# Linalool

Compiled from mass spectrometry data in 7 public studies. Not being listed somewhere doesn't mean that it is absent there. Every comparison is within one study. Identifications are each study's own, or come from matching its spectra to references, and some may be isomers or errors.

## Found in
- berry (Vitis vinifera) [3 studies]
- leaf (Medicago truncatula) [1 study]
- needle (Pinus nigra) [1 study]
- wine (Vitis vinifera with Saccharomyces cerevisiae with Torulaspora delbrueckii with Lachancea thermotolerans with Pichia kluyveri with Metschnikowia pulcherrima with Starmerella bacillaris with Kazachstania aerobia) [1 study]
- wine (Vitis vinifera with Saccharomyces cerevisiae) [1 study]

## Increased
- water deficit vs irrigated, 93 days after anthesis (harvest) — berries of field-grown Vitis vinifera cv. Tocai Friulano grapevines — 5.6x (n=3)
- EL36 vs EL35 berries, cultivar Italia — berry juice of Vitis vinifera table grapes (free and glycoside-bound terpenes combined) — 3.9x (n=3)
- EL38 (ripe) vs EL35 berries, cultivar Italia — berry juice of Vitis vinifera table grapes (free and glycoside-bound terpenes combined) — 32x (n=3)
- EL36 vs EL35 berries, cultivar Xiangfei — berry juice of Vitis vinifera table grapes (free and glycoside-bound terpenes combined) — 44x (n=3)
- EL38 (ripe) vs EL35 berries, cultivar Xiangfei — berry juice of Vitis vinifera table grapes (free and glycoside-bound terpenes combined) — 16x (n=3); this study has 2 more such comparisons